Metabolites in developing Nipponbare rice grains at 28 versus 14 days after flowering

Whole developing grains of the japonica rice cultivar Nipponbare were collected from field-grown plants, freeze-dried, extracted with 80% methanol and profiled by reverse-phase liquid chromatography–mass spectrometry in positive ion mode. At 14 days after flowering the grain is filling with starch and storage protein, and by 28 days it is drying down toward maturity.

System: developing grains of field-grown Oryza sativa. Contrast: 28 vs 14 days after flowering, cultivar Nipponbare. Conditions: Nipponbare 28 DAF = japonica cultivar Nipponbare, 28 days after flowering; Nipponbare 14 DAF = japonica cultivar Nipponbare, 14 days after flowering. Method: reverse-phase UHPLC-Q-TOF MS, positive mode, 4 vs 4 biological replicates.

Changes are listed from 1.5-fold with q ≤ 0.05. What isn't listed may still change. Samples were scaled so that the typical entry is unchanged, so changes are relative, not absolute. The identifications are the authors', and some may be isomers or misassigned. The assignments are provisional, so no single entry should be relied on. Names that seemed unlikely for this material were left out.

Of 53 compounds tested, 1 was higher and 18 lower in “Nipponbare 28 DAF” than in “Nipponbare 14 DAF”.

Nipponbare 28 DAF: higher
• Serotonin; 2.8-fold, 3/3 agree, q=3e-06

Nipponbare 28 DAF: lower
• 2-Aminoadipic acid; 16-fold, 4/4 agree, q=1e-08
• Argininosuccinic acid; 13-fold, 4/4 agree, q=2e-08
• Isoleucine; 8.8-fold, 4/4 agree, q=0.0005
• Glu-Leu; 6.2-fold, 4/4 agree, q=0.0005
• Leucine; 6.1-fold, 4/4 agree, q=2e-08
• 1-Aminocyclopropanecarboxylic acid; 5.3-fold, 3/3 agree, q=9e-06
• GABA; 4.6-fold, 4/4 agree, q=2e-05
• Pheophorbide A; 4.1-fold, 4/4 agree, q=2e-07
• Lysine; 4-fold, 4/4 agree, q=8e-07
• Methionine; 3.5-fold, 4/4 agree, q=4e-07
• Serine; 3.3-fold, 4/4 agree, q=5e-06
• 5'-Methylthioadenosine; 3.2-fold, 4/4 agree, q=6e-07
• Guanosine; 2.6-fold, 4/4 agree, q=8e-06
• Pantothenic acid; 2.3-fold, 4/4 agree, q=9e-06
• Adenosine; 2.1-fold, 4/4 agree, q=9e-06
• Nicotinic acid; 1.8-fold, 4/4 agree, q=0.0002
• Valine; 1.7-fold, 4/4 agree, q=0.02
• Proline; 1.5-fold, 4/4 agree, q=0.0003

Free amino acids fall steeply, among them isoleucine, leucine, lysine and methionine, together with the lysine catabolite 2-aminoadipic acid and argininosuccinate. Serotonin rises. Values are per unit of dry grain, so part of the broad decline can reflect dilution by accumulating starch and protein.